PE P-18:0

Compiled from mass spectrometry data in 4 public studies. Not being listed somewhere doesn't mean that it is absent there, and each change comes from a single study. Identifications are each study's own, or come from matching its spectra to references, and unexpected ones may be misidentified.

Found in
* HK-2 cells (Homo sapiens) | 1 study
* blood serum (Mus musculus) | 1 study
* intestine (Mus musculus) | 1 study
* blood plasma (Rattus norvegicus) | 1 study